**Metabolites in Clematis pistils after pollination (positive ion mode)**

Clematis pistils were harvested at a series of times after pollination and analysed by untargeted LC-MS after methanol–water extraction. The work concerns one-way barriers in interspecific Clematis crosses, in which pollen tubes of one species fail to grow through the pistil of the other. All sampled times are pooled here to give an overall picture of the tissue's contents.

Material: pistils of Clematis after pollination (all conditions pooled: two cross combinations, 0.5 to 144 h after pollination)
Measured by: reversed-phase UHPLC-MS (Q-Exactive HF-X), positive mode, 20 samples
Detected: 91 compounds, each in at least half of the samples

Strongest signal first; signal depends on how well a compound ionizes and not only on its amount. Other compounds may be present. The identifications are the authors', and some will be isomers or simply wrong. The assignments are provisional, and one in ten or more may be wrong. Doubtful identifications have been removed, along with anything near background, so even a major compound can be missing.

Isoleucine
Adenosine
Glutamine
Trigonelline
Proline
Pheophorbide A
9-HOTrE
Phytosphingosine
MG 18:3
LPC 16:0
Tryptophan
MG 18:2
Guanine
Pipecolic acid
Valine
Leu-Pro
Ranunculin
Methionine
LPE 16:0
Cytidine
MG 16:0
Arginine
Val-Ile
Phe-Leu
Ile-Ser
Ile-Leu
Tyrosine
Dehydroascorbic acid
Glu-Ile
Ile-Ile
Phosphocholine
Ala-Ile
Ile-Gln
Thr-Leu
Jasmonic acid
Tyr-Leu
Glu-Gln
Leu-Val
Ile-Asn
Uracil
Val-Val
Ile-Glu
Feruloylputrescine
LPC 18:0
Threonine
Lys-Leu
Gln-Phe
Ile-Phe
Arg-Leu
LPC 18:3
Phe-Ala
Leu-Thr
Ala-Phe
Lysine
Nicotinamide
Phenylacetic acid
Leu-Gln
Gln-Ile
Trp-Leu
LPC 18:1
Tyr-Ile
Leu-Ala
Tyr-Phe
Jasmonoylisoleucine
Ile-Trp
Val-Ala
Thymine
Isorhamnetin 3-O-glucoside
MG 18:1
4-Hydroxycinnamic acid
Spermidine
Ala-Pro
Leu-Met
Val-Glu
Pyridoxal
Gln-Val
Ile-Met
Leu-Asn
Histidine
Pyridoxine
gamma-Glu-Ile
3-Methyl-2-oxobutanoic acid
Putrescine
1-Caffeoyl-beta-D-glucose
Nicotinic acid
Val-Thr
Coniferyl aldehyde
4-Hydroxybenzaldehyde
Gly-Pro
Methionine sulfoxide
Hypoxanthine

Free amino acids dominate the top, with isoleucine, glutamine and proline prominent, alongside adenosine and the plant alkaloid trigonelline. Ranunculin, the glucoside that releases the irritant protoanemonin in the buttercup family to which Clematis belongs, is among the more abundant compounds. Jasmonic acid and its isoleucine conjugate are also detected, as are many dipeptides.